# TG 18:0_18:2_20:4

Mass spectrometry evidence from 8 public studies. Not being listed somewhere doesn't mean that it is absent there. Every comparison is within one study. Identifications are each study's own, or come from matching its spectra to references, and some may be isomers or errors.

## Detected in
- blood serum (Homo sapiens): 1 study
- blood plasma (Homo sapiens): 1 study
- PANC-1 cells (Homo sapiens): 1 study
- skin wound (Mus musculus): 1 study
- blood plasma (Mus musculus): 1 study
- skin (Mus musculus): 1 study
- liver (Mus musculus): 1 study
- liver (Sus scrofa): 1 study